## Metabolites in sham-operated mouse left ventricle (reversed-phase, negative ion mode)

Left ventricular tissue came from male C57BL/6J mice given sham open-chest surgery, the uninjured reference in an ischemia-reperfusion model. Extracts were separated on a C18 reversed-phase column and measured with a targeted multiple-reaction-monitoring panel in negative ion mode. This setup suits lysophospholipids, fatty acids, oxylipins and organic acids.

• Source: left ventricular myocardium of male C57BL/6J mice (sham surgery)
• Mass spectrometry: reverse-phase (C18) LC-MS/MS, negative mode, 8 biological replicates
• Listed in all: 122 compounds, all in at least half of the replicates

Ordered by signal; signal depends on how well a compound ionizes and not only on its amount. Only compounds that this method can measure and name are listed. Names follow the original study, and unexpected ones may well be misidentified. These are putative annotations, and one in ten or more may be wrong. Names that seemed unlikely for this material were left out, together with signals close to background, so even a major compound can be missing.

| Rank | Molecule |
| --- | --- |
| 1 | LPE 16:0 |
| 2 | LPE 18:2 |
| 3 | LPE 22:5 |
| 4 | Sedoheptulose 7-phosphate |
| 5 | LPE 18:1 |
| 6 | Ribulose 5-phosphate |
| 7 | LPG 16:0 |
| 8 | Pantothenic acid |
| 9 | Glutamic acid |
| 10 | 2-Oxoadipic acid |
| 11 | LPE 20:4 |
| 12 | Guanosine |
| 13 | Xanthosine |
| 14 | FA 22:4 |
| 15 | Cysteine-glutathione disulfide |
| 16 | ADP |
| 17 | Arginine |
| 18 | 3-Hydroxydodecanoic acid |
| 19 | Xanthine |
| 20 | N-Acetylglucosamine 1-phosphate |
| 21 | S-Adenosylhomocysteine |
| 22 | Pyridoxamine 5'-phosphate |
| 23 | Arachidonic acid |
| 24 | N-Acetylneuraminic acid |
| 25 | FA 22:5 |
| 26 | LPA 22:6 |
| 27 | LPE 18:0 |
| 28 | 12-HEPE |
| 29 | Val-Thr |
| 30 | 5,6-DHET |
| 31 | LPE 22:4 |
| 32 | 3-Hydroxydecanoic acid |
| 33 | 9-HODE |
| 34 | FA 16:1 |
| 35 | Glutathione |
| 36 | ADP-ribose |
| 37 | Cholic acid |
| 38 | Pentadecanoic acid |
| 39 | LPA 16:0 |
| 40 | Phosphoserine |
| 41 | N-Acetylalanine |
| 42 | UDP-xylose |
| 43 | alpha-Muricholic acid |
| 44 | UMP |
| 45 | LPG 18:0 |
| 46 | LPG 18:1 |
| 47 | LPC 18:1 |
| 48 | 14-HDHA |
| 49 | 18-HEPE |
| 50 | LPA 18:2 |
| 51 | Creatine |
| 52 | 19(20)-EpDPE |
| 53 | 6-keto-Prostaglandin F1alpha |
| 54 | Carnosine |
| 55 | LPA 18:0 |
| 56 | Uracil |
| 57 | Tryptophan |
| 58 | Phenylacetylglycine |
| 59 | Propionylglycine |
| 60 | Nicotinic acid mononucleotide |
| 61 | 2-Hydroxybutyric acid |
| 62 | Glucosamine 6-phosphate |
| 63 | Nicotinic acid |
| 64 | 12,13-DiHOME |
| 65 | N6-Methyladenosine |
| 66 | cAMP |
| 67 | LPE 22:6 |
| 68 | Lauric acid |
| 69 | 2-Hydroxyglutaric acid |
| 70 | Pyruvic acid |
| 71 | Taurocholic acid |
| 72 | Gluconic acid |
| 73 | Tyrosine |
| 74 | Adenylosuccinic acid |
| 75 | Ser-Trp |
| 76 | Hexanoylglycine |
| 77 | Butyrylglycine |
| 78 | PA 16:0_20:4 |
| 79 | Tauroursodeoxycholic acid |
| 80 | Asn-Gln |
| 81 | FMN |
| 82 | FA 20:2 |
| 83 | Glycerophosphoethanolamine |
| 84 | N-Acetylaspartylglutamic acid |
| 85 | Pyridoxal 5'-phosphate |
| 86 | 2-Phosphoglyceric acid |
| 87 | Isovalerylglycine |
| 88 | 4-Pyridoxic acid |
| 89 | Orotic acid |
| 90 | Kynurenic acid |
| 91 | Val-Lys |
| 92 | 1,5-Anhydroglucitol |
| 93 | Asp-Glu |
| 94 | Indoxyl sulfate |
| 95 | Glutaric acid |
| 96 | Val-Asn |
| 97 | Biliverdin |
| 98 | Phe-Ile |
| 99 | 9-HETE |
| 100 | 15-HETE |
| 101 | 5-HETE |
| 102 | 1-Methylhistidine |
| 103 | Val-Val |
| 104 | LPA 20:4 |
| 105 | 8,9-EET |
| 106 | N-Acetylglutamic acid |
| 107 | dAMP |
| 108 | dCMP |
| 109 | LPC P-16:0 |
| 110 | CAR 18:2 |
| 111 | NAD+ |
| 112 | GDP-mannose |
| 113 | Ala-Met |
| 114 | Capric acid |
| 115 | dUMP |
| 116 | Stearic acid |
| 117 | Asn-Ile |
| 118 | Lys-Thr |
| 119 | Trp-Gly |
| 120 | Met-Val |
| 121 | Taurochenodeoxycholic acid |
| 122 | Kynurenine |

Lysophosphatidylethanolamines head the list, and pentose phosphate intermediates such as sedoheptulose 7-phosphate and ribulose 5-phosphate are prominent. Several oxygenated fatty acids are detected, including HETEs, HEPEs, 12,13-DiHOME and an epoxide of DHA. Bile acids such as cholic and alpha-muricholic acid probably come from blood within the tissue rather than from the heart itself.